== Plasma metabolites of older Han Chinese women measured by negative-mode reversed-phase LC-MS ==

Blood plasma was collected from women in a community-based aging cohort in western China, some of whom had sarcopenia, the age-related loss of muscle mass and strength. Polar metabolites were extracted with cold methanol and profiled by untargeted reversed-phase liquid chromatography–mass spectrometry in negative ion mode, which favours acids such as fatty acids, organic acids, sulfates and bile acids.

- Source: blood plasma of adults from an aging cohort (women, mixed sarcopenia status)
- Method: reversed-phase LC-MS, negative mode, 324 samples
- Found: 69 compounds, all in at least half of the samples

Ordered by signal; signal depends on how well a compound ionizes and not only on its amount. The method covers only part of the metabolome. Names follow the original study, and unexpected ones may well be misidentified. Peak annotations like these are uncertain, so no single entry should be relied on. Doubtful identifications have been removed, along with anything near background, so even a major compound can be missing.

- Palmitic acid
- Linoleic acid
- Stearic acid
- Citric acid
- Palmitoleic acid
- Lactic acid
- p-Cresol sulfate
- Myristic acid
- FA 20:2
- Arachidonic acid
- Glucose
- FA 20:3
- Uric acid
- Docosahexaenoic acid
- 2-Hydroxybutyric acid
- FA 22:5
- LPE 18:2
- Ketoleucine
- Hippuric acid
- Indoxyl sulfate
- Pyruvic acid
- Lauric acid
- Histidine
- Myristoleic acid
- Malic acid
- 3-Hydroxyisovaleric acid
- Glycochenodeoxycholic acid
- Dehydroepiandrosterone sulfate
- Glycerol
- Threonic acid
- Erythritol
- EPA
- Glutaric acid
- Uridine
- Capric acid
- Hydroxyphenyllactic acid
- Cinnamoylglycine
- Aspartic acid
- Ursodeoxycholic acid
- Glyceric acid
- Succinic acid
- Arabinose
- Arabinonolactone or 2-Hydroxyglutaric acid or 2-Methylmalic acid
- 4-Pyridoxic acid
- Indole-3-propionic acid
- Acetylglycine
- 3-Hydroxydecanoic acid
- Indole-3-acetic acid
- 2-Aminoadipic acid
- Caproic acid
- Gluconic acid
- N-Acetylaspartic acid
- Pantothenic acid
- N4-Acetylaminobutanal or Pipecolic acid
- Xanthine
- Cholic acid
- Tetradecanedioic acid
- Urocanic acid
- Ribitol
- Taurochenodeoxycholic acid
- LPE 16:1
- Homocysteine
- Hexadecanedioic acid
- Hydrocinnamic acid
- N-Acetylmethionine
- Phenylacetylglycine
- 2-Phosphoglyceric acid or 3-Phosphoglyceric acid
- Taurocholic acid
- N-Acetyltryptophan

Free long-chain fatty acids, palmitic, linoleic and stearic acid, lead the list, followed by citric acid, palmitoleic acid and lactic acid, as expected for plasma read in negative mode. Gut-microbial co-metabolites such as p-cresol sulfate, indoxyl sulfate and hippuric acid also rank fairly high.